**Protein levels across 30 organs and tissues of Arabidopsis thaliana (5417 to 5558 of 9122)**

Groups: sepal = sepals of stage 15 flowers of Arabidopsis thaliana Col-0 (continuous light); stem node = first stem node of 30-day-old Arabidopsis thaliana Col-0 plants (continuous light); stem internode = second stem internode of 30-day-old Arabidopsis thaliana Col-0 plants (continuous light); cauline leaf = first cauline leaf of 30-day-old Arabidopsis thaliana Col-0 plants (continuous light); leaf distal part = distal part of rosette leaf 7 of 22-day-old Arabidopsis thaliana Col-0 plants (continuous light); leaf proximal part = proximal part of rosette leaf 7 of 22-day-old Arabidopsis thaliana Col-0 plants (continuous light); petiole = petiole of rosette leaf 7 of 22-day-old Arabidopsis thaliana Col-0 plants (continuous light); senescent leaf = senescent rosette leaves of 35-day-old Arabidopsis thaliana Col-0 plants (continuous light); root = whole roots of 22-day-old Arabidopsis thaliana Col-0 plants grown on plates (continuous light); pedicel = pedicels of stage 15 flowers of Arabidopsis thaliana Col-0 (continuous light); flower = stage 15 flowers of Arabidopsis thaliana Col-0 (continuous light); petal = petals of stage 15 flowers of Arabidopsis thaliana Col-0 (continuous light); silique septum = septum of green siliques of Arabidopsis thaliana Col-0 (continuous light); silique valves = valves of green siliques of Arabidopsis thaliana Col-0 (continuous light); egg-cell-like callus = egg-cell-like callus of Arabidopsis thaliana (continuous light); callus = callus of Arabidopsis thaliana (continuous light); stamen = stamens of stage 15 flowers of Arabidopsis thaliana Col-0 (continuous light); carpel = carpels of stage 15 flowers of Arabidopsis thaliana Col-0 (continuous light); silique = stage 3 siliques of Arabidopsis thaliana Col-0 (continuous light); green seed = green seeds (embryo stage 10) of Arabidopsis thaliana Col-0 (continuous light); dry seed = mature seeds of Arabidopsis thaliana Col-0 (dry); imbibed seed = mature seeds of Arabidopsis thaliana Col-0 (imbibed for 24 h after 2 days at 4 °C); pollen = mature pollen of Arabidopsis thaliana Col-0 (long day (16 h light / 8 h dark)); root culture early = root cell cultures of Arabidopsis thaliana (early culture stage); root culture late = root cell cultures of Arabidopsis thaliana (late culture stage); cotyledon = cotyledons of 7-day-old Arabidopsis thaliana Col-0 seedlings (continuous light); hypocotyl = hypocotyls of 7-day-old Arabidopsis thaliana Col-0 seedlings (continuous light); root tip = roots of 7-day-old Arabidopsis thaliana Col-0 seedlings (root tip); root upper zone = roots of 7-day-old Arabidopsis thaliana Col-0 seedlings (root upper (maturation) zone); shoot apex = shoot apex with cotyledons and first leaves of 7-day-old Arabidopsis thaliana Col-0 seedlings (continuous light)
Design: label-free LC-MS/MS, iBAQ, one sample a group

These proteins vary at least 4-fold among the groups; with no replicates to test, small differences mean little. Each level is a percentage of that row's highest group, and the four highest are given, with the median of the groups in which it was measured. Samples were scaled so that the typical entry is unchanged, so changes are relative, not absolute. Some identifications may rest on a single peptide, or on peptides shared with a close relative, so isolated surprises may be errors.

gene,accession,protein_name,levels
AXY9,Q9M9N9,Protein ALTERED XYLOGLUCAN 9,"pollen (100), stamen (18), green seed (6), stem node (6), median of 29 (2)"
NUA,A4GSN8,Nuclear-pore anchor,"egg-cell-like callus (100), root culture late (71), dry seed (64), imbibed seed (62), median of 30 (32)"
FOX1,Q9FZC4,Berberine bridge enzyme-like 3,"senescent leaf (100), root upper zone (16), leaf proximal part (15), leaf distal part (8), median of 26 (<1)"
NANA,Q9LTW4,"Aspartic proteinase NANA, chloroplast","root (100), petal (83), root upper zone (75), root culture late (66), median of 30 (26)"
At2g44525,AT2G44525,NADH dehydrogenase [ubiquinone] 1 alpha subcomplex assembly factor 3,"imbibed seed (100), dry seed (70), pollen (68), root culture late (64), median of 30 (30)"
At5g28740,AT5G28740,Uncharacterized protein,"root culture late (100), egg-cell-like callus (83), root culture early (79), callus (75), median of 30 (33)"
At4g12300,AT4G12300,Cytochrome P450,"senescent leaf (100), leaf proximal part (38), cotyledon (27), stem internode (26), median of 30 (15)"
At1g05150,O23052,Uncharacterized TPR repeat-containing protein At1g05150,"imbibed seed (100), dry seed (95), petal (86), sepal (73), median of 30 (35)"
KAI2,Q9SZU7,Probable esterase KAI2,"leaf proximal part (100), senescent leaf (84), hypocotyl (81), silique valves (76), median of 29 (44)"
At2g24395,AT2G24395,Uncharacterized protein,"leaf proximal part (100), senescent leaf (37), stem internode (33), pedicel (25), median of 20 (8)"
At2g01190,AT2G01190,AT2G01190 protein,"green seed (100), imbibed seed (84), dry seed (78), egg-cell-like callus (63), median of 30 (33)"
At2g44970,AT2G44970,Uncharacterized protein At2g44970,"pollen (100), stamen (21), petal (11), flower (10), median of 30 (7)"
At1g07700,Q9C5C5,"Thioredoxin-like 4, chloroplastic","cauline leaf (100), cotyledon (77), leaf proximal part (70), leaf distal part (66), median of 30 (14)"
CYP76C3,O64638,Cytochrome P450 76C3,"stamen (100), petal (76), flower (15), carpel (2), median of 20 (<1)"
At4g14780,AT4G14780,non-specific serine/threonine protein kinase,"pollen (100), root upper zone (13), stamen (9), root (6), median of 30 (<1)"
ACC2,F4I1L3,Acetyl-CoA carboxylase 2,"root culture early (100), root culture late (20), egg-cell-like callus (9), callus (2), median of 30 (<1)"
ISCA,Q9XIK3,"Iron-sulfur assembly protein IscA, chloroplastic","cotyledon (100), shoot apex (83), cauline leaf (78), silique septum (74), median of 30 (31)"
JOX2,Q9FFF6,Jasmonate-induced oxygenase 2,"senescent leaf (100), sepal (97), stamen (65), petal (57), median of 29 (15)"
RBX1A,Q940X7,RING-box protein 1a,"egg-cell-like callus (100), callus (78), pollen (63), shoot apex (60), median of 30 (33)"
SH3P2,Q8VWF1,SH3 domain-containing protein 2,"pollen (100), dry seed (85), stamen (82), cotyledon (75), median of 30 (43)"
AT5G42150,AT5G42150,,"pollen (100), root culture late (82), root culture early (64), dry seed (59), median of 30 (23)"
KIN5C,P82266,Kinesin-like protein KIN-5C,"root culture early (100), root culture late (21), carpel (9), egg-cell-like callus (8), median of 30 (2)"
At4g12790,AT4G12790,GPN-loop GTPase 3,"egg-cell-like callus (100), root culture early (64), callus (59), green seed (43), median of 30 (31)"
DF1,Q9C6K3,Trihelix transcription factor DF1,"petal (100), stamen (68), imbibed seed (55), silique (55), median of 30 (34)"
SEC5A,Q8S3U9,Exocyst complex component SEC5A,"pollen (100), stem internode (51), stem node (46), stamen (46), median of 30 (33)"
At2g25310,AT2G25310,ER membrane protein complex subunit-like protein (DUF2012),"senescent leaf (100), leaf proximal part (87), silique septum (61), hypocotyl (59), median of 30 (40)"
At1g06900,F4HNU6,Nardilysin-like,"pollen (100), root tip (67), egg-cell-like callus (58), root culture early (53), median of 30 (27)"
XTH9,Q8LDW9,Xyloglucan endotransglucosylase/hydrolase protein 9,"carpel (100), flower (72), silique (66), shoot apex (52), median of 28 (8)"
At4g09890,AT4G09890,At4g09890,"carpel (100), callus (92), root culture early (72), root culture late (65), median of 17 (2)"
RABA1A,P28185,Ras-related protein RABA1a,"sepal (100), silique valves (95), petal (73), cauline leaf (69), median of 30 (32)"
TAR4,Q93Z38,Tryptophan aminotransferase-related protein 4,"silique valves (100), sepal (71), silique septum (49), senescent leaf (45), median of 29 (1)"
ASMT,Q9T003,Acetylserotonin O-methyltransferase,"root upper zone (100), root (60), imbibed seed (53), dry seed (42), median of 25 (4)"
TIP2-3,Q9FGL2,Aquaporin TIP2-3,"root upper zone (100), root (82), root tip (61), senescent leaf (5), median of 5 (61)"
PTAC6,Q9XI19,"PLASTID TRANSCRIPTIONALLY ACTIVE protein 6, chloroplastic","shoot apex (100), cotyledon (90), leaf distal part (81), leaf proximal part (79), median of 30 (10)"
HISN3,O82782,"1-(5-phosphoribosyl)-5-[(5-phosphoribosylamino)methylideneamino] imidazole-4-carboxamide isomerase HISN3, chloroplastic","cauline leaf (100), cotyledon (90), shoot apex (68), leaf distal part (67), median of 30 (32)"
OEP24A,Q1H5C9,"Outer envelope pore protein 24A, chloroplastic","pollen (100), root culture early (43), silique septum (42), egg-cell-like callus (38), median of 29 (16)"
NHD1,Q9LT68,Sodium/proton antiporter 1,"pollen (100), silique septum (54), imbibed seed (47), dry seed (42), median of 30 (20)"
At2g03200,AT2G03200,Putative chloroplast nucleoid DNA binding protein,"stem internode (100), silique valves (72), stem node (67), silique septum (28), median of 23 (2)"
At1g16870,AT1G16870,Small ribosomal subunit protein mS29,"root culture early (100), root tip (91), egg-cell-like callus (87), root culture late (69), median of 30 (25)"
TOPP8,O82734,Serine/threonine-protein phosphatase PP1 isozyme 8,"pollen (100), stamen (42), cauline leaf (37), callus (36), median of 30 (19)"
At2g31060,AT2G31060,Putative GTP-binding protein,"root culture early (100), egg-cell-like callus (77), callus (76), root tip (71), median of 30 (25)"
At1g23205,AT1G23205,(thale cress) hypothetical protein,"imbibed seed (100), green seed (69), dry seed (65), silique septum (63), median of 27 (6)"
At1g33030,AT1G33030,O-methyltransferase family protein,"senescent leaf (100), callus (75), cauline leaf (6), root upper zone (5), median of 23 (2)"
AHA7,Q9LY32,"ATPase 7, plasma membrane-type","pollen (100), stamen (20), root tip (7), root (5), median of 29 (<1)"
HO3,Q9C9L4,"Heme oxygenase 3, chloroplastic","root culture early (100), stem node (41), senescent leaf (23), carpel (19), median of 13 (3)"
PP2A3,Q07100,Serine/threonine-protein phosphatase PP2A-3 catalytic subunit,"pollen (100), stamen (28), petal (27), egg-cell-like callus (23), median of 30 (14)"
BGLU29,Q8GXT2,Beta-glucosidase 29,"green seed (100), imbibed seed (5), stamen (4), root culture late (4), median of 27 (<1)"
PRDA1,Q1H5E9,"Protein PEP-RELATED DEVELOPMENT ARRESTED 1, chloroplastic","pollen (100), silique (38), root tip (36), carpel (34), median of 29 (15)"
PRF3,Q9FE63,Profilin-3,"cotyledon (100), silique valves (67), sepal (52), hypocotyl (50), median of 30 (30)"
DABB1,Q9SYD8,Stress-response A/B barrel domain-containing protein DABB1,"cotyledon (100), imbibed seed (66), shoot apex (60), dry seed (57), median of 30 (24)"
AHL17,Q9LTA2,AT-hook motif nuclear-localized protein 17,"egg-cell-like callus (100), dry seed (72), callus (49), imbibed seed (13), median of 18 (3)"
IAN12,Q9T0F3,Immune-associated nucleotide-binding protein 12,"egg-cell-like callus (100), leaf proximal part (5), senescent leaf (3), root culture early (3), median of 22 (<1)"
MCTP6,Q9SKA3,Multiple C2 domain and transmembrane region protein 6,"silique septum (100), silique valves (71), imbibed seed (64), dry seed (57), median of 30 (20)"
SAL3,Q8GY63,"Probable 3'(2'),5'-bisphosphate nucleotidase 3","pollen (100), root tip (74), stem internode (71), root (67), median of 30 (31)"
At3g13160,Q9LK57,Small ribosomal subunit protein mS79 (rPPR3b),"egg-cell-like callus (100), root culture late (97), callus (71), root culture early (61), median of 30 (23)"
RAR1,Q9SE33,Cysteine and histidine-rich domain-containing protein RAR1,"root culture early (100), pollen (69), egg-cell-like callus (49), cotyledon (43), median of 30 (30)"
WAV2,Q8RXP6,Alpha/beta hydrolase domain-containing protein WAV2,"pollen (100), root (61), pedicel (60), silique septum (51), median of 30 (37)"
CPSF100,Q9LKF9,Cleavage and polyadenylation specificity factor subunit 2,"petiole (100), callus (69), root culture late (61), egg-cell-like callus (60), median of 30 (23)"
NRPB9B,Q8L5V0,"DNA-directed RNA polymerases II, IV and V subunit 9B","root culture early (100), root culture late (92), shoot apex (79), petiole (64), median of 30 (41)"
POLA2,AT1G67630,,"egg-cell-like callus (100), carpel (44), callus (40), root culture early (38), median of 30 (12)"
ESK1,Q9LY46,Xylan O-acetyltransferase 1,"stem internode (100), stem node (85), pedicel (10), silique valves (9), median of 27 (2)"
TATB,Q9XH75,"Sec-independent protein translocase protein TATB, chloroplastic","leaf distal part (100), cotyledon (88), stem internode (78), pedicel (77), median of 30 (22)"
At4g38890,Q9T0J6,tRNA-dihydrouridine(47) synthase [NAD(P)(+)]-like,"root culture early (100), egg-cell-like callus (71), root culture late (65), root tip (47), median of 30 (17)"
SDR3b,Q94K41,Short-chain dehydrogenase reductase 3b,"callus (100), root culture early (96), root tip (58), root upper zone (52), median of 25 (1)"
PDF1A,Q9FV53,"Peptide deformylase 1A, chloroplastic/mitochondrial","egg-cell-like callus (100), leaf proximal part (87), leaf distal part (84), cotyledon (59), median of 30 (19)"
PAT16,Q93VV0,Probable protein S-acyltransferase 16,"dry seed (100), green seed (7), imbibed seed (5), stamen (4), median of 21 (2)"
SEC61G3,Q9SMP2,Protein transport protein Sec61 subunit gamma-3,"stamen (100), carpel (60), sepal (50), pollen (45), median of 27 (9)"
SYNC3,Q9SSK1,"Asparagine--tRNA ligase, cytoplasmic 3","egg-cell-like callus (100), pollen (97), imbibed seed (89), green seed (59), median of 30 (31)"
SEC24C,Q9M081,Protein transport protein SEC24 C,"pollen (100), stamen (55), stem internode (52), stem node (50), median of 30 (37)"
At4g26550,AT4G26550,Vesicle transport protein,"imbibed seed (100), green seed (61), dry seed (49), callus (35), median of 30 (20)"
AT5G08570,AT5G08570,,"imbibed seed (100), dry seed (100), cotyledon (96), green seed (89), median of 30 (52)"
AT2G30000,AT2G30000,,"callus (100), root culture late (97), root culture early (96), carpel (87), median of 30 (44)"
LSH10,Q9S7R3,Protein LIGHT-DEPENDENT SHORT HYPOCOTYLS 10,"petiole (100), stem node (44), stem internode (26), leaf distal part (14), median of 24 (<1)"
BCAT6,Q9LPM9,Branched-chain-amino-acid aminotransferase 6,"green seed (100), dry seed (88), root culture early (50), carpel (36), median of 29 (4)"
ABCB19,Q9LJX0,ABC transporter B family member 19,"petal (100), stamen (89), petiole (70), carpel (67), median of 30 (22)"
TIC20-II,O82251,"Protein TIC 20-II, chloroplastic","cauline leaf (100), cotyledon (82), shoot apex (72), stem node (63), median of 30 (30)"
RFC2,Q9CAM7,Replication factor C subunit 2,"root culture early (100), egg-cell-like callus (77), root culture late (57), callus (46), median of 30 (16)"
COG6,Q6NMI3,Conserved oligomeric Golgi complex subunit 6,"pollen (100), egg-cell-like callus (34), stamen (27), carpel (24), median of 30 (19)"
At1g11820,O65399,"Glucan endo-1,3-beta-glucosidase 1","dry seed (100), silique septum (64), silique valves (56), petal (52), median of 30 (30)"
SBT3.3,Q9MAP5,Subtilisin-like protease SBT3.3,"senescent leaf (100), cauline leaf (15), callus (15), silique valves (6), median of 29 (<1)"
At4g10280,AT4G10280,(thale cress) hypothetical protein,"egg-cell-like callus (100), imbibed seed (65), green seed (60), root (47), median of 30 (22)"
At1g79260,O64527,Peroxynitrite isomerase Rv2717c,"root tip (100), root upper zone (99), callus (95), root (86), median of 30 (46)"
UCH2,O04482,Ubiquitin carboxyl-terminal hydrolase 2,"dry seed (100), pollen (92), egg-cell-like callus (82), root culture late (71), median of 30 (34)"
TGG5,Q3ECS3,Myrosinase 5,"root tip (100), root (81), root upper zone (54), callus (11), median of 20 (<1)"
At1g30760,Q93ZA3,Monolignol oxidoreductase AtBBE-like 13,"callus (100), stem node (55), stem internode (47), silique septum (39), median of 30 (4)"
SCRL10,P82629,Defensin-like protein 242,"green seed (100), silique septum (91), silique (72), silique valves (17), median of 19 (3)"
IRT1,Q38856,Fe(2+) transport protein 1,"root tip (100), root (44), root upper zone (23), stamen (15), median of 11 (<1)"
GPP1,F4JTE7,"(DL)-glycerol-3-phosphatase 1, mitochondrial","silique septum (100), root tip (87), sepal (86), pollen (74), median of 30 (56)"
SAG21,Q93WF6,"Protein SENESCENCE-ASSOCIATED GENE 21, mitochondrial","root culture early (100), root upper zone (94), root (82), root tip (71), median of 25 (11)"
At4g34412,AT4G34412,At4g34412,"root culture early (100), root culture late (96), callus (49), shoot apex (44), median of 30 (24)"
ELI5,Q8RY79,Phenylacetaldehyde synthase,"leaf distal part (100), petiole (67), cotyledon (41), sepal (39), median of 30 (18)"
TTM3,Q9SIY3,Triphosphate tunnel metalloenzyme 3,"root culture early (100), root culture late (69), dry seed (33), callus (31), median of 30 (17)"
FCLY,P57681,Farnesylcysteine lyase,"senescent leaf (100), stem internode (55), dry seed (52), imbibed seed (51), median of 30 (29)"
At3g10250,AT3G10250,Histidine-tRNA ligase,"imbibed seed (100), dry seed (79), egg-cell-like callus (57), root culture late (54), median of 30 (19)"
At3g58600,AT3G58600,Adaptin ear-binding coat-associated protein 1 NECAP-1,"stem node (100), stem internode (73), dry seed (70), green seed (63), median of 30 (22)"
SNF4,Q944A6,Sucrose nonfermenting 4-like protein,"pollen (100), imbibed seed (71), egg-cell-like callus (61), green seed (60), median of 30 (42)"
At3g03150,AT3G03150,(thale cress) hypothetical protein,"silique (100), cotyledon (98), stem internode (88), petiole (82), median of 29 (34)"
UGT80A2,Q9M8Z7,Sterol 3-beta-glucosyltransferase UGT80A2,"silique valves (100), imbibed seed (82), senescent leaf (77), stem node (68), median of 30 (35)"
TOZ,Q9LFE2,Protein TORMOZ EMBRYO DEFECTIVE,"root culture early (100), root culture late (56), stem node (41), callus (35), median of 30 (9)"
SQE5,O65404,Squalene epoxidase 5,"sepal (100), stamen (49), cauline leaf (46), pedicel (33), median of 28 (6)"
At1g60080,AT1G60080,Ribosomal RNA-processing protein 43,"silique (100), root culture late (95), egg-cell-like callus (88), root culture early (87), median of 30 (22)"
BGAL15,Q9C6W4,Beta-galactosidase 15,"silique septum (100), silique valves (42), sepal (40), petal (28), median of 29 (9)"
SSL2,Q9SLG8,Protein STRICTOSIDINE SYNTHASE-LIKE 2,"green seed (100), dry seed (3), sepal (3), root tip (3), median of 29 (<1)"
UBP1A,Q9SYG4,Oligouridylate-binding protein 1A,"pollen (100), egg-cell-like callus (52), root tip (50), flower (46), median of 30 (33)"
At1g09390,O80522,GDSL esterase/lipase At1g09390,"silique septum (100), silique valves (62), petal (51), cauline leaf (44), median of 30 (18)"
HMGCL,O81027,"Hydroxymethylglutaryl-CoA lyase, mitochondrial","silique septum (100), senescent leaf (80), imbibed seed (59), silique valves (58), median of 30 (26)"
At2g38770,AT2G38770,Uncharacterized protein At2g38770,"root culture early (100), egg-cell-like callus (91), root culture late (83), callus (69), median of 30 (40)"
CBSCBSPB2,Q9SJQ5,CBS domain-containing protein CBSCBSPB2,"pollen (100), stamen (23), imbibed seed (21), dry seed (18), median of 30 (2)"
At1g33610,AT1G33610,Uncharacterized protein,"leaf proximal part (100), senescent leaf (94), cauline leaf (71), leaf distal part (51), median of 29 (9)"
At5g11910,AT5G11910,Alpha/beta-Hydrolases superfamily protein,"pollen (100), senescent leaf (47), egg-cell-like callus (44), root culture late (39), median of 30 (20)"
GTL1,Q9C882,Trihelix transcription factor GTL1,"petal (100), senescent leaf (70), stamen (37), cauline leaf (36), median of 29 (13)"
At5g46420,AT5G46420,Uncharacterized protein At5g46420,"shoot apex (100), cotyledon (98), leaf distal part (53), leaf proximal part (33), median of 28 (6)"
NSP3,O04318,Thiohydroximate-O-sulfate sulfur/sulfate-lyase (nitrile-forming) NSP3,"cotyledon (100), root tip (46), hypocotyl (36), root upper zone (28), median of 29 (4)"
At1g28580,Q9FXJ2,GDSL esterase/lipase At1g28580,"egg-cell-like callus (100), hypocotyl (61), senescent leaf (55), silique valves (53), median of 29 (33)"
At1g13605,Q2V4N6,Defensin-like protein 268,"callus (100), silique (51), green seed (1)"
At5g62290,Q9LVA7,Chloride conductance regulatory protein ICln,"root culture early (100), egg-cell-like callus (90), callus (82), dry seed (64), median of 30 (27)"
PME2,Q42534,Pectinesterase 2,"petal (100), root (51), root tip (49), root upper zone (32), median of 28 (4)"
At3g19340,AT3G19340,Aminopeptidase (DUF3754),"egg-cell-like callus (100), pollen (88), sepal (80), silique valves (65), median of 30 (33)"
MRPL11,AT4G35490,,"root culture early (100), root tip (94), root upper zone (79), callus (72), median of 30 (25)"
MCM2,Q9LPD9,DNA replication licensing factor MCM2,"egg-cell-like callus (100), root culture early (92), root culture late (64), carpel (60), median of 30 (9)"
RPI1,Q9C998,Probable ribose-5-phosphate isomerase 1,"egg-cell-like callus (100), senescent leaf (60), callus (51), sepal (45), median of 30 (23)"
At4g17790,AT4G17790,Uncharacterized protein At4g17790,"green seed (100), dry seed (31), pollen (18), silique septum (16), median of 28 (4)"
At4g36610,AT4G36610,(thale cress) hypothetical protein,"green seed (100), root tip (13), root (13), root upper zone (10), median of 25 (<1)"
RFC4,Q93ZX1,Replication factor C subunit 4,"egg-cell-like callus (100), root culture late (65), root culture early (64), callus (56), median of 30 (16)"
RPI4,Q9FI13,"Probable ribose-5-phosphate isomerase 4, chloroplastic","cotyledon (100), leaf distal part (64), leaf proximal part (59), shoot apex (56), median of 28 (2)"
MBF1A,Q9SJI8,Multiprotein-bridging factor 1a,"pollen (100), green seed (80), root culture early (75), carpel (65), median of 30 (21)"
At2g16710,Q8LBM4,"Iron-sulfur assembly protein IscA-like 1, mitochondrial","silique valves (100), callus (83), root culture late (71), pollen (68), median of 30 (34)"
NPF2.13,Q8RX77,Protein NRT1/ PTR FAMILY 2.13,"sepal (100), stamen (99), silique valves (70), petal (37), median of 28 (2)"
DGS1,Q8GUK1,"Protein DGS1, mitochondrial","root culture late (100), pollen (64), egg-cell-like callus (63), callus (55), median of 30 (18)"
CBSDUF6,Q8VZI2,DUF21 domain-containing protein At4g33700,"imbibed seed (100), dry seed (80), stamen (76), sepal (30), median of 30 (16)"
AT4G39040,AT4G39040,,"shoot apex (100), cotyledon (50), silique (49), leaf distal part (48), median of 29 (4)"
BIA1,O23393,BAHD acyltransferase BIA1,"green seed (100), root (27), egg-cell-like callus (22), root upper zone (17), median of 26 (<1)"
At5g42235,Q3E8I8,Defensin-like protein 116,"green seed (100), silique (5), stem internode (5), dry seed (2), median of 8 (<1)"
IAN9,F4HT21,Immune-associated nucleotide-binding protein 9,"stem internode (100), leaf proximal part (81), silique (62), petiole (59), median of 30 (20)"
RS2Z33,Q8VYA5,Serine/arginine-rich splicing factor RS2Z33,"root (100), root culture early (86), dry seed (78), petal (77), median of 30 (29)"
At1g66800,AT1G66800,NAD(P)-binding Rossmann-fold superfamily protein,"callus (100), root tip (76), root upper zone (70), root (64), median of 15 (<1)"
At3g27470,AT3G27470,Lysine ketoglutarate reductase trans-splicing protein (DUF707),"pollen (100), stamen (17), flower (4), carpel (2), median of 28 (<1)"
AHP2,Q9ZNV8,Histidine-containing phosphotransfer protein 2,"root culture late (100), root culture early (78), callus (38), leaf proximal part (36), median of 29 (22)"
COQ5,Q9LVC8,"2-methoxy-6-polyprenyl-1,4-benzoquinol methylase, mitochondrial","pollen (100), imbibed seed (84), dry seed (43), root tip (37), median of 30 (15)"
At5g03430,AT5G03430,FAD synthase,"cotyledon (100), leaf proximal part (90), leaf distal part (66), cauline leaf (63), median of 30 (39)"
DAPB2,Q8LB01,"4-hydroxy-tetrahydrodipicolinate reductase 2, chloroplastic","pollen (100), root culture early (86), callus (79), stamen (62), median of 30 (32)"
At4g10100,Q9S7A3,Molybdopterin synthase sulfur carrier subunit,"imbibed seed (100), dry seed (78), leaf distal part (47), cauline leaf (46), median of 30 (23)"